**Fecal metabolite changes with Saccharomyces boulardii in mice with cerulein-induced acute pancreatitis**

Mice received the probiotic yeast Saccharomyces boulardii, and acute pancreatitis was then induced with cerulein, a cholecystokinin analogue that injures pancreatic acinar cells at high doses. Their feces were compared with those of mice that had pancreatitis without the yeast. Profiling used untargeted reverse-phase LC-MS in positive ion mode.

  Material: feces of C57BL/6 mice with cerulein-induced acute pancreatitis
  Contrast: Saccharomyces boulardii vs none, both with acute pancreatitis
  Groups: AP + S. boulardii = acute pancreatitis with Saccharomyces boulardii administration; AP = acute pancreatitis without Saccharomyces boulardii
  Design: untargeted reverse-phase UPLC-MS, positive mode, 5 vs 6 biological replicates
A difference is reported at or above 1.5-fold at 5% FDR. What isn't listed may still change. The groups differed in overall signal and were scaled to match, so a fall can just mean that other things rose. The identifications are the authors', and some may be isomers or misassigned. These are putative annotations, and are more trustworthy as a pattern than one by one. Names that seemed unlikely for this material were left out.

Of 176 compounds tested, none was higher and 3 lower in “AP + S. boulardii” than in “AP”.

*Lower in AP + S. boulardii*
  N1,N12-Diacetylspermine — 7.6×, 5/5 agree, q=3e-05
  Arginine — 3.9×, 5/5 agree, q=0.03
  Pyridoxal — 2×, 5/5 agree, q=0.03

Three features pass the test, all lower with the yeast: N1,N12-diacetylspermine, a polyamine catabolite, shows the largest drop, with smaller drops in arginine and pyridoxal. Stool from treated mice also contains the administered yeast, so shifts can reflect its own metabolism as well as host or microbiota effects.